## Arg-Pro

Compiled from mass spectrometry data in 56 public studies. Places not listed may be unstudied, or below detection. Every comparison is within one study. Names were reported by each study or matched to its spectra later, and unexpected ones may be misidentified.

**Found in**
• feces (Mus musculus); 11 studies
• feces (Homo sapiens); 10 studies
• cecal contents (Mus musculus); 5 studies
• liver (Mus musculus); 4 studies
• intestinal contents (Larimichthys crocea); 2 studies
• colon contents (Mus musculus); 2 studies
• intestinal contents (Acrossocheilus fasciatus); 1 study
• polyp (Aurelia coerulea); 1 study
• polyp (Aurelia coerulea with Bacillus paramycoides); 1 study
• fruiting body (Auricularia heimuer); 1 study
• whole larva (Bombyx mori); 1 study
• jejunal contents (Bos taurus); 1 study
• cultured cells (Chlorella); 1 study
• cultured cells (Chlorella sp.); 1 study
• hindgut (Cyprinus carpio); 1 study
• hindgut (Cyprinus carpio with Aeromonas hydrophila); 1 study
• cecal contents (Gallus gallus); 1 study
• jejunal contents (Gallus gallus); 1 study
• stomach (Homo sapiens); 1 study
• diabetic foot ulcer (Homo sapiens with Staphylococcus aureus); 1 study
• seminal plasma (Homo sapiens); 1 study
• AGS cells (Homo sapiens); 1 study
• semen (Homo sapiens); 1 study
• cultured cells (Komagataella phaffii); 1 study
• blood serum (Mus musculus); 1 study
• colonic contents (Mus musculus); 1 study
• flower (Piper sarmentosum); 1 study
• fruit (Piper sarmentosum); 1 study
• root (Piper sarmentosum); 1 study
• stem (Piper sarmentosum); 1 study
• liver (Rattus norvegicus); 1 study
• cecal contents (Rattus norvegicus); 1 study
• hepatocytes (Rattus norvegicus); 1 study
• intestinal contents (Siniperca chuatsi); 1 study

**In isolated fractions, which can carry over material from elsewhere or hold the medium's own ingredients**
• cell suspension culture, soluble fraction (Arabidopsis thaliana); 1 study
• cultured cells, culture medium (Limosilactobacillus fermentum); 1 study
• cultured cells, culture medium (Rhizopus microsporus); 1 study

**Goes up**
• ApcMin/+ vs wild type, both on a high-fat diet — blood serum of male mice on a 60% high-fat diet — 11× (n=6)
• gonadotropin-treated idiopathic hypogonadotropic hypogonadism vs healthy — seminal plasma of men — 2.5× (n=13)

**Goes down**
• berberine 100 mg/kg (10 weeks) vs water, ApcMin/+ on a high-fat diet — blood serum of male mice on a 60% high-fat diet — 5.1× (n=6)
• 15 ppt vs 1 ppt salinity, both with 100 µg/L norfloxacin — cells of the halotolerant microalga Chlorella sp. AMC-2 grown in synthetic aquaculture wastewater with 100 µg/L norfloxacin — 4.2× (n=3)
• DSS-induced colitis vs healthy — feces of mice — 2.3× (n=9)
• men aged 45-54 vs men aged 26-30 — human semen — 1.6× (n=30)